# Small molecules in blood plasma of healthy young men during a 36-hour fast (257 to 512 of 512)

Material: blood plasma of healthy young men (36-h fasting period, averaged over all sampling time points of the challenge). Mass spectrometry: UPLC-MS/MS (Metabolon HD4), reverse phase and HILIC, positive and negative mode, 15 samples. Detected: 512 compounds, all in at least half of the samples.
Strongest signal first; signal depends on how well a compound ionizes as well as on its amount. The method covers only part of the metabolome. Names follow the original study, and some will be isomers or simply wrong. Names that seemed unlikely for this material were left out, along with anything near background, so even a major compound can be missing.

| rank | compound | found in |
| --- | --- | --- |
| 257 | LPE 18:1 (tentative) | 15/15 |
| 258 | Phenyllactic acid | 15/15 |
| 259 | Adenine | 15/15 |
| 260 | 7-Methylxanthine | 15/15 |
| 261 | Glycochenodeoxycholic acid sulfate | 15/15 |
| 262 | Tetradecanedioic acid | 15/15 |
| 263 | 4-Vinylphenol sulfate | 15/15 |
| 264 | Hexadecanedioic acid | 15/15 |
| 265 | 2-Aminoheptanoic acid | 15/15 |
| 266 | LPC P-18:0 (tentative) | 15/15 |
| 267 | N5-Acetylornithine | 15/15 |
| 268 | Serotonin | 15/15 |
| 269 | 2-Hydroxydecanoic acid | 15/15 |
| 270 | 3-Methoxytyrosine | 15/15 |
| 271 | Caproic acid | 15/15 |
| 272 | Isovaleric acid | 15/15 |
| 273 | Benzoic acid | 15/15 |
| 274 | 5alpha-Pregnane-3beta,20alpha-diol disulfate | 15/15 |
| 275 | Arabitol or Xylitol | 15/15 |
| 276 | 2-Hydroxyisocaproic acid | 15/15 |
| 277 | Pristanic acid | 15/15 |
| 278 | LPE 22:6 (tentative) | 14/15 |
| 279 | N-Acetylthreonine | 15/15 |
| 280 | 21-Hydroxypregnenolone disulfate | 15/15 |
| 281 | Chenodeoxycholic acid | 14/15 |
| 282 | LPC 20:2 (tentative) | 15/15 |
| 283 | gamma-Glutamyl-2-aminobutyric acid | 15/15 |
| 284 | Dodecanedioic acid | 15/15 |
| 285 | 3-Methylcytidine | 15/15 |
| 286 | N-Formylmethionine | 15/15 |
| 287 | 4-Pyridoxic acid | 15/15 |
| 288 | Glycochenodeoxycholic acid glucuronide | 15/15 |
| 289 | Cortisol | 15/15 |
| 290 | Glycocholic acid | 15/15 |
| 291 | 2-Hydroxy-3-methylpentanoic acid | 15/15 |
| 292 | 2-Hydroxyglutaric acid | 15/15 |
| 293 | 3-Hydroxy-2-ethylpropionic acid | 15/15 |
| 294 | 4-Allylphenol sulfate | 15/15 |
| 295 | N-Acetyl-1-methylhistidine (tentative) | 15/15 |
| 296 | 6-Hydroxyindole sulfate | 15/15 |
| 297 | Paraxanthine | 15/15 |
| 298 | LPE P-18:1 (tentative) | 15/15 |
| 299 | Biliverdin | 15/15 |
| 300 | 12-HETE | 15/15 |
| 301 | Etiocholanolone glucuronide | 15/15 |
| 302 | C-Glycosyltryptophan | 15/15 |
| 303 | gamma-Carboxyglutamic acid | 15/15 |
| 304 | 5-Methyluridine | 15/15 |
| 305 | 3-Hydroxyoctanoic acid | 15/15 |
| 306 | Tartaric acid | 15/15 |
| 307 | gamma-Glu-Glu | 15/15 |
| 308 | Palmitoylethanolamide | 15/15 |
| 309 | S1P | 15/15 |
| 310 | Quinolinic acid | 15/15 |
| 311 | LPC O-18:0 (tentative) | 15/15 |
| 312 | 2-Pyrrolidinone | 15/15 |
| 313 | Imidazolepropionic acid | 15/15 |
| 314 | Hydrocinnamic acid | 15/15 |
| 315 | Cystathionine | 15/15 |
| 316 | Xanthurenic acid | 15/15 |
| 317 | Thyroxine | 15/15 |
| 318 | gamma-Glu-Ile (tentative) | 15/15 |
| 319 | LPE 20:5 (tentative) | 15/15 |
| 320 | Oxindole | 15/15 |
| 321 | Phenylacetylcarnitine | 15/15 |
| 322 | 5-Acetylamino-6-amino-3-methyluracil | 15/15 |
| 323 | Dimethyl sulfone | 15/15 |
| 324 | LPC 22:4 (tentative) | 15/15 |
| 325 | Thymol sulfate | 15/15 |
| 326 | Glycoursodeoxycholic acid | 15/15 |
| 327 | Lanthionine | 15/15 |
| 328 | Glucuronic acid | 15/15 |
| 329 | 2-Aminophenol sulfate | 15/15 |
| 330 | LPE P-16:0 (tentative) | 15/15 |
| 331 | Oleoyl ethanolamide | 15/15 |
| 332 | N-Acetylcarnosine | 15/15 |
| 333 | Tiglylglycine | 15/15 |
| 334 | Pregnanediol 3-O-glucuronide | 15/15 |
| 335 | 5alpha-Pregnane-3beta,20alpha-diol monosulfate | 15/15 |
| 336 | 5alpha-Androstane-3alpha,17beta-diol monosulfate | 15/15 |
| 337 | Methylsuccinoylcarnitine | 15/15 |
| 338 | Erythritol | 15/15 |
| 339 | N-Acetylhistidine | 15/15 |
| 340 | Orotic acid | 15/15 |
| 341 | cis-Aconitic acid | 14/15 |
| 342 | Cinnamoylglycine | 15/15 |
| 343 | CAR 3:0;DC | 15/15 |
| 344 | Cholic acid | 15/15 |
| 345 | N-Acetylglucosaminylasparagine | 15/15 |
| 346 | N-Acetylmethionine | 15/15 |
| 347 | 1-Methylxanthine | 13/15 |
| 348 | Maltotriose | 15/15 |
| 349 | p-Cresol glucuronide (tentative) | 15/15 |
| 350 | Glycerol 3-phosphate | 15/15 |
| 351 | Methyl glucopyranoside | 15/15 |
| 352 | 2-Hydroxyphenylacetic acid | 15/15 |
| 353 | 5alpha-Androstane-3alpha,17beta-diol disulfate | 15/15 |
| 354 | Spermidine | 15/15 |
| 355 | 5alpha-Pregnane-3beta,20beta-diol monosulfate | 15/15 |
| 356 | 3-Ureidopropionic acid | 15/15 |
| 357 | S-Methylcysteine | 15/15 |
| 358 | 4-Ethylphenyl sulfate | 15/15 |
| 359 | Guaiacol sulfate | 15/15 |
| 360 | Cortisone | 15/15 |
| 361 | S-Methylmethionine | 15/15 |
| 362 | Cysteinesulfinic acid | 15/15 |
| 363 | gamma-Glu-Phe | 15/15 |
| 364 | Glutaric acid | 15/15 |
| 365 | LPC 20:0 | 15/15 |
| 366 | LPC 19:0 | 15/15 |
| 367 | Adenosine | 15/15 |
| 368 | 5alpha-Androstane-3beta,17alpha-diol disulfate | 15/15 |
| 369 | S-Sulfocysteine | 15/15 |
| 370 | gamma-Glu-Val | 15/15 |
| 371 | N-Acetyl-3-methylhistidine (tentative) | 15/15 |
| 372 | Azelaic acid | 15/15 |
| 373 | N-Acetylkynurenine | 15/15 |
| 374 | 2-Aminoadipic acid | 15/15 |
| 375 | 2-Hydroxyoctanoic acid | 15/15 |
| 376 | N-Acetylaspartylglutamic acid | 15/15 |
| 377 | 5alpha-Androstane-3beta,17beta-diol monosulfate | 15/15 |
| 378 | N-Acetyl-beta-alanine | 15/15 |
| 379 | Indoleacetyl glutamine | 15/15 |
| 380 | N-Acetyl-S-allylcysteine | 15/15 |
| 381 | N6-Acetyllysine | 15/15 |
| 382 | Argininosuccinic acid | 15/15 |
| 383 | Methylsuccinic acid | 15/15 |
| 384 | 5-Hydroxyindoleacetic acid | 15/15 |
| 385 | 1,7-Dimethyluric acid | 15/15 |
| 386 | Maltose | 15/15 |
| 387 | N-Acetylglutamic acid | 15/15 |
| 388 | 4-Hydroxyhippuric acid | 15/15 |
| 389 | 1-Methyluric acid | 14/15 |
| 390 | LPC 14:0 (tentative) | 15/15 |
| 391 | 3-Hydroxypyridine sulfate | 15/15 |
| 392 | Orotidine | 15/15 |
| 393 | N6-Carbamoylthreonyladenosine | 15/15 |
| 394 | 9,10-DiHOME | 15/15 |
| 395 | Sebacic acid | 15/15 |
| 396 | 3-Hydroxyhippuric acid | 15/15 |
| 397 | LPC P-18:1 (tentative) | 15/15 |
| 398 | Ursodeoxycholic acid | 13/15 |
| 399 | 5alpha-Androstan-3alpha,17alpha-diol monosulfate | 15/15 |
| 400 | gamma-Glu-Tyr | 15/15 |
| 401 | N-Acetylvaline | 15/15 |
| 402 | gamma-CEHC | 15/15 |
| 403 | Cotinine | 8/15 |
| 404 | N-Acetylcadaverine | 15/15 |
| 405 | Dihydroorotic acid | 15/15 |
| 406 | 4-Hydroxyphenylacetoylcarnitine | 15/15 |
| 407 | 4-Hydroxyphenylpyruvic acid | 15/15 |
| 408 | 3-Hydroxypropionic acid | 13/15 |
| 409 | Sphingosine | 15/15 |
| 410 | 3-Phosphoglyceric acid | 15/15 |
| 411 | Inosine | 15/15 |
| 412 | 2-Aminooctanoic acid | 15/15 |
| 413 | 2,3-Dihydroxyisovaleric acid | 15/15 |
| 414 | Anthranilic acid | 14/15 |
| 415 | N-Acetylphenylalanine | 14/15 |
| 416 | N-Acetyltaurine | 15/15 |
| 417 | Methylguanidine | 15/15 |
| 418 | Succinyladenosine | 15/15 |
| 419 | Vanillylmandelic acid | 15/15 |
| 420 | Phenylpyruvic acid | 15/15 |
| 421 | Imidazoleacetic acid | 12/15 |
| 422 | Gentisic acid | 12/15 |
| 423 | 17alpha-Hydroxypregnanolone glucuronide | 11/15 |
| 424 | N-Acetyltryptophan | 15/15 |
| 425 | cAMP | 15/15 |
| 426 | gamma-Glu-Trp | 15/15 |
| 427 | Dihydrothymine | 15/15 |
| 428 | Dopamine sulfate | 15/15 |
| 429 | Androstanediol glucuronide | 15/15 |
| 430 | 5alpha-Pregnane-3,20beta-diol disulfate | 15/15 |
| 431 | Ribitol | 15/15 |
| 432 | N-Acetylleucine | 15/15 |
| 433 | Hyocholic acid | 15/15 |
| 434 | N-Palmitoyltaurine | 15/15 |
| 435 | N-Acetylglutamine | 15/15 |
| 436 | Suberic acid | 15/15 |
| 437 | Hexanoylglycine | 15/15 |
| 438 | 3-Hydroxysebacic acid | 15/15 |
| 439 | Phenylacetylglutamic acid | 13/15 |
| 440 | 3-(3-Hydroxyphenyl)propanoic acid | 14/15 |
| 441 | N-Formylphenylalanine | 15/15 |
| 442 | N-Acetyltyrosine | 15/15 |
| 443 | 6-Oxopiperidine-2-carboxylic acid | 15/15 |
| 444 | LPG 16:0 (tentative) | 15/15 |
| 445 | 1,3-Dimethyluric acid | 14/15 |
| 446 | 17-Hydroxypregnenolone sulfate | 15/15 |
| 447 | N4-Acetylcytidine | 15/15 |
| 448 | Isovalerylglycine | 15/15 |
| 449 | Deoxyuridine | 15/15 |
| 450 | N-Acetylisoleucine | 15/15 |
| 451 | Taurodeoxycholic acid | 10/15 |
| 452 | Propionylglycine | 15/15 |
| 453 | Hydantoin-5-propionic acid | 15/15 |
| 454 | Isobutyrylglycine | 15/15 |
| 455 | Xanthosine | 14/15 |
| 456 | N-Stearoyltaurine | 14/15 |
| 457 | FAD | 15/15 |
| 458 | Bradykinin | 14/15 |
| 459 | Glycohyocholic acid | 14/15 |
| 460 | 3beta-Hydroxy-5-cholenoic acid | 15/15 |
| 461 | Carnosine | 14/15 |
| 462 | 3,4-Methyleneheptanoic acid | 13/15 |
| 463 | LPG 18:1 (tentative) | 10/15 |
| 464 | 3-Methylcatechol sulfate | 14/15 |
| 465 | Taurocholic acid | 15/15 |
| 466 | Sphinganine 1-phosphate | 15/15 |
| 467 | Dihydrouracil | 15/15 |
| 468 | Des-Arg9-bradykinin | 13/15 |
| 469 | Glycolithocholic acid | 14/15 |
| 470 | o-Cresol sulfate | 15/15 |
| 471 | LPC 22:0 | 15/15 |
| 472 | N-Acetylcitrulline | 15/15 |
| 473 | 5-Acetylamino-6-formylamino-3-methyluracil | 10/15 |
| 474 | Pregnanolone or Allopregnanolone sulfate | 14/15 |
| 475 | S-Adenosylhomocysteine | 15/15 |
| 476 | 5alpha-Androstane-3alpha,17alpha-diol disulfate | 15/15 |
| 477 | N6-Methyladenosine | 12/15 |
| 478 | Dihydroferulic acid | 15/15 |
| 479 | 3,7-Dimethyluric acid | 14/15 |
| 480 | Pyrraline | 14/15 |
| 481 | N2,N5-Diacetylornithine | 15/15 |
| 482 | IMP | 11/15 |
| 483 | Corticosterone | 15/15 |
| 484 | Mesobilirubinogen | 10/15 |
| 485 | Benzoylcarnitine (tentative) | 9/15 |
| 486 | Cadaverine | 14/15 |
| 487 | N-Oleoyl taurine | 9/15 |
| 488 | 5-Hydroxyhexanoic acid | 12/15 |
| 489 | Sphinganine | 11/15 |
| 490 | Campesterol | 10/15 |
| 491 | Hydroxyproline3-bradykinin | 13/15 |
| 492 | Arabinose | 11/15 |
| 493 | Cytidine | 13/15 |
| 494 | Guanidinosuccinic acid | 14/15 |
| 495 | Phe-Ala | 14/15 |
| 496 | Thymine | 14/15 |
| 497 | 2-Hydroxyacetaminophen sulfate (tentative) | 11/15 |
| 498 | 4-Hydroxyphenylacetic acid | 8/15 |
| 499 | Estrone sulfate | 14/15 |
| 500 | Hydroquinone sulfate | 14/15 |
| 501 | Indole-3-carboxylic acid | 15/15 |
| 502 | Urobilin | 12/15 |
| 503 | Acetaminophen sulfate | 14/15 |
| 504 | 11-Ketoetiocholanolone glucuronide | 11/15 |
| 505 | 2-Furoylglycine | 12/15 |
| 506 | Phe-Gly | 10/15 |
| 507 | Tyramine O-sulfate | 14/15 |
| 508 | Maltotetraose | 12/15 |
| 509 | Acetaminophen glucuronide | 10/15 |
| 510 | alpha-CEHC sulfate | 9/15 |
| 511 | 7-Hydroxyindole sulfate | 9/15 |
| 512 | Sucrose | 8/15 |